## Asn-Asn

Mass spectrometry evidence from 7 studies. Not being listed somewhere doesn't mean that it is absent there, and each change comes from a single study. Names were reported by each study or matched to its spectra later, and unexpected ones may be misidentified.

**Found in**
- fruiting body (Auricularia heimuer) | 1 study
- cecal contents (Gallus gallus) | 1 study
- liver (Gallus gallus) | 1 study
- liver (Homo sapiens) | 1 study
- longissimus dorsi muscle (Oryctolagus cuniculus) | 1 study
- colon (Rattus norvegicus) | 1 study

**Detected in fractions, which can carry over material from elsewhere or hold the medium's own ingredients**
- cultured cells, culture medium (Enterococcus faecium) | 1 study